**TG 16:1_34:1**

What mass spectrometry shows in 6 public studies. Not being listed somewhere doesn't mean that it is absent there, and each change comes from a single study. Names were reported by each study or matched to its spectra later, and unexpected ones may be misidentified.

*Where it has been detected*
N/TERT-1 cells (Homo sapiens): 1 study
blood serum (Homo sapiens): 1 study
blood plasma (Homo sapiens): 1 study
breast cancer cell lines (Homo sapiens): 1 study
EO771 cells (Mus musculus): 1 study
blubber (Tursiops truncatus): 1 study

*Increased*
palmitoleic acid (5 µM, 2 days) vs DMSO [mouse EO771 breast cancer cells]: 8.1x (n=3)